# Human serum metabolites (positive ion mode) in colorectal cancer patients on oxaliplatin without peripheral neuropathy

Fasting serum came from colorectal cancer patients receiving oxaliplatin-based chemotherapy who showed no oxaliplatin-induced peripheral neuropathy (grade 0). Oxaliplatin is a platinum drug whose cumulative dose often causes sensory nerve damage. Methanol extracts were analysed by untargeted reverse-phase LC-MS/MS in positive ion mode, and compounds were identified against spectral libraries.

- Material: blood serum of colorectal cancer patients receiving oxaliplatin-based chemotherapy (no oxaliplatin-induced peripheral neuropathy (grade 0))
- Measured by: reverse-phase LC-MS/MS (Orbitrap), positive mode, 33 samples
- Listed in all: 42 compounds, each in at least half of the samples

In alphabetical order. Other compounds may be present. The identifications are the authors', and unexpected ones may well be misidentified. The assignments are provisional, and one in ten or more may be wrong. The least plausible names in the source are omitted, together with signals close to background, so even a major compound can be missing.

1-Methyladenosine; 1-Methylhistidine; 4-Hydroxyproline; 5'-Methylthioadenosine; 7-Methylguanine; 9,10-DiHOME; Bilirubin; Biliverdin; Caffeine; CAR 10:0; CAR 16:0; CAR 3:0; CAR 4:0; Corticosterone; Cortisol.
Cortisone; Creatine; Dimethylglycine; Gly-Leu; Indolelactic acid; Kynurenic acid; Kynurenine; Leucine; LPC 16:0; Lysine; Methionine; N6-Acetyllysine; Nicotinamide; Nicotinuric acid; Oleoyl ethanolamide.
Ornithine; Palmitoylethanolamide; Paraxanthine; Phenylacetylglutamine; Phenylalanine; Pseudouridine; Pyridoxal; Pyroglutamic acid; Retinol; S1P; Tyrosine; Ursodeoxycholic acid.

Detected compounds include several acylcarnitines, kynurenine-pathway metabolites (kynurenine, kynurenic acid), the glucocorticoids cortisol, cortisone and corticosterone, and the heme breakdown products bilirubin and biliverdin. Caffeine and paraxanthine reflect coffee or tea intake, not endogenous metabolism.